## TG 20:3_34:0

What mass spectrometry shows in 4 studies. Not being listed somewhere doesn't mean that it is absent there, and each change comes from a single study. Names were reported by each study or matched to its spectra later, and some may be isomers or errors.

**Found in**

- blood serum (Homo sapiens)	1 study
- blood plasma (Homo sapiens)	1 study
- breast cancer cell lines (Homo sapiens)	1 study
- EO771 cells (Mus musculus)	1 study

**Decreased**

- palmitoleic acid (5 µM, 2 days) vs DMSO [mouse EO771 breast cancer cells]: 1.8x (n=3)